# Metabolites of developing Glycine max seeds, cultivar Liaodou 84, by negative-mode LC-MS

Developing soybean seeds at the R6 (full seed) stage were harvested from field plots of Liaodou 84, a cultivar bred for high seed protein. Freeze-dried seed powder was extracted in aqueous methanol and profiled by untargeted reverse-phase LC-MS in negative ion mode. At R6 the seed is still filling and actively laying down storage protein and oil.

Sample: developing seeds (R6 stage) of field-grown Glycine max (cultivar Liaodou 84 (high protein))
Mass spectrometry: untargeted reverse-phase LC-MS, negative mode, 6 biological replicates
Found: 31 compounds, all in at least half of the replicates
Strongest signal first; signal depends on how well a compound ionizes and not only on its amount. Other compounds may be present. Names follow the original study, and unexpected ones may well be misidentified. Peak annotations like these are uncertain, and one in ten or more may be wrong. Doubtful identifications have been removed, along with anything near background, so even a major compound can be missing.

| Rank | Molecule |
| --- | --- |
| 1 | cis-Aconitic acid |
| 2 | Malonic acid |
| 3 | Pyruvic acid |
| 4 | Glucose 6-phosphate |
| 5 | Pinitol |
| 6 | 2-Isopropylmalic acid |
| 7 | Abscisic acid |
| 8 | Threonine |
| 9 | Adenine |
| 10 | Threonic acid |
| 11 | UDP-galactose |
| 12 | Ferulic acid |
| 13 | UMP |
| 14 | Salicylic acid |
| 15 | LPE 18:2 |
| 16 | Azelaic acid |
| 17 | Glucose |
| 18 | Daidzin |
| 19 | Xanthosine |
| 20 | 4-Hydroxybenzoic acid |
| 21 | UDP |
| 22 | 4-Hydroxycinnamic acid |
| 23 | 3-Phosphoglyceric acid |
| 24 | Nicotinic acid |
| 25 | Thymidine |
| 26 | LPE 18:1 |
| 27 | N-Acetylglutamic acid |
| 28 | 9-OxoODE |
| 29 | LPE 18:3 |
| 30 | LPC 18:3 |
| 31 | 5'-Methylthioadenosine |

Organic acids give the strongest signals, led by cis-aconitic acid and malonic acid, alongside sugar phosphates and the soybean cyclitol pinitol. Typical legume seed compounds such as the isoflavone glucoside daidzin and abscisic acid, which regulates seed maturation, are also detected. Signal intensity in electrospray depends strongly on how well each compound ionizes, so the ordering is not a direct measure of amount. The six replicates are subsamples from three field plots, so they are not fully independent.